Bitter sesquiterpene lactones and phenolics in Belgian endive chicons across variety, forcing temperature and forcing duration

Belgian endive (witloof, Cichorium intybus) chicons are grown by forcing harvested roots in darkness. Here three varieties (Symphonie, Takine and Vintor) were forced at about 11, 16 or 21 °C for two, three or four weeks, and the inner leaves were extracted in mildly acidified water. The bitterness of chicory comes mainly from guaianolide sesquiterpene lactones such as lactucin, 8-deoxylactucin and lactucopicrin and their 11,13-dihydro forms. These occur free, as 15-glycosides, or as unusual 15-oxalyl esters, and the oxalates are easily lost during clean-up steps such as solid-phase extraction.

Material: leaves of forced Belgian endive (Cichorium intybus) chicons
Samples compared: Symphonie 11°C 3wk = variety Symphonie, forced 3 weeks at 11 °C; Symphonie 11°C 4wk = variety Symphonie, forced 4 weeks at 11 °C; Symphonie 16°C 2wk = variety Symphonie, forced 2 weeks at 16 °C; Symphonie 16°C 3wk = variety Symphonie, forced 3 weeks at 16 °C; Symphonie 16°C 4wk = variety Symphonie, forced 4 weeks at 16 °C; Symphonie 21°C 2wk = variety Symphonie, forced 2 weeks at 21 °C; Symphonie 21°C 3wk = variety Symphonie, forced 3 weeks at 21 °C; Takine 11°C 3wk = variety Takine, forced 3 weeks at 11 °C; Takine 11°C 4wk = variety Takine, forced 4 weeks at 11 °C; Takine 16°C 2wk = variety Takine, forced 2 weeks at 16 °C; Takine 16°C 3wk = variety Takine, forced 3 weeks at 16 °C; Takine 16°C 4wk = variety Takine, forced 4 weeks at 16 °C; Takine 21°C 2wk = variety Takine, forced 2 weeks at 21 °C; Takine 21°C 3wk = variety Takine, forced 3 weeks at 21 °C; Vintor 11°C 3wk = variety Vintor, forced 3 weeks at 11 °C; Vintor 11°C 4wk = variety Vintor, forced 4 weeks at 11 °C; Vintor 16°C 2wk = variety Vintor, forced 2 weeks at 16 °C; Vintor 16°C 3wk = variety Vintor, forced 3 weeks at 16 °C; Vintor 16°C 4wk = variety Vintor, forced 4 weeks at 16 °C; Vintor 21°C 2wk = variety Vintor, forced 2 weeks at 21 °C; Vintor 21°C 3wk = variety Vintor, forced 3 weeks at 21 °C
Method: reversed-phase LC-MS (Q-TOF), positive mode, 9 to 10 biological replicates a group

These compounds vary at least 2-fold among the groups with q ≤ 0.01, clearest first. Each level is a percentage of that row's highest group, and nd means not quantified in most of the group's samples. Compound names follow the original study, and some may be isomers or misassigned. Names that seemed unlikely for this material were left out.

metabolite	Symphonie 11°C 3wk	Symphonie 11°C 4wk	Symphonie 16°C 2wk	Symphonie 16°C 3wk	Symphonie 16°C 4wk	Symphonie 21°C 2wk	Symphonie 21°C 3wk	Takine 11°C 3wk	Takine 11°C 4wk	Takine 16°C 2wk	Takine 16°C 3wk	Takine 16°C 4wk	Takine 21°C 2wk	Takine 21°C 3wk	Vintor 11°C 3wk	Vintor 11°C 4wk	Vintor 16°C 2wk	Vintor 16°C 3wk	Vintor 16°C 4wk	Vintor 21°C 2wk	Vintor 21°C 3wk
1,3-Dicaffeoylquinic acid	3	3	3	8	16	7	27	4	10	30	48	58	45	100	5	6	5	11	31	19	18
11,13-Dihydro-8-deoxylactucin 15-glycoside	40	24	19	13	36	8	19	100	95	77	55	52	30	47	30	24	14	12	33	7	23
11,13-Dihydro-8-deoxylactucin	26	54	55	12	77	25	24	57	80	93	100	22	78	62	39	36	62	41	39	35	37
Tryptophan	73	50	99	51	38	55	48	37	18	28	16	18	19	16	80	40	100	45	42	52	39
11,13-Dihydrolactucopicrin 15-oxalate	34	68	93	65	50	91	90	13	11	48	42	75	100	100	47	52	92	63	61	80	81
Lactucin 15-oxalate	30	63	83	64	64	76	100	11	13	34	35	74	67	94	41	48	86	64	60	73	74
Lactucin	29	51	65	73	69	80	100	18	20	30	40	48	60	77	38	42	86	65	75	69	79
8-Deoxylactucin 15-oxalate	19	46	55	43	41	39	53	20	25	55	45	84	100	99	39	42	61	37	29	40	46
11,13-Dihydrolactucin 15-glycoside	60	37	36	41	80	19	49	85	100	72	67	72	36	63	37	43	23	33	87	25	54
8-Deoxylactucin	25	39	42	56	41	47	71	34	49	58	45	84	100	100	40	39	54	38	42	42	49
11,13-Dihydro-8-deoxylactucin 15-oxalate	36	44	52	33	38	39	53	48	51	88	53	77	100	95	47	47	64	34	39	44	53
Chlorogenic acid	50	43	52	41	28	54	49	73	73	96	53	57	100	68	79	45	62	40	51	57	48
11,13-Dihydrolactucin 15-oxalate	66	79	87	70	83	77	100	43	48	65	52	83	69	86	72	57	90	65	71	72	79

Many free and oxalated lactones, such as 8-deoxylactucin, its 15-oxalate and 11,13-dihydrolactucopicrin 15-oxalate, peak in Takine forced at 21 °C. The 15-glycosides of 11,13-dihydrolactucin and 11,13-dihydro-8-deoxylactucin instead peak in Takine forced at 11 °C. The dicaffeoylquinic acid varies most across conditions, and its assignment as the 1,3-isomer (cynarin) rests on mass and spectra, so the exact positional isomer is tentative.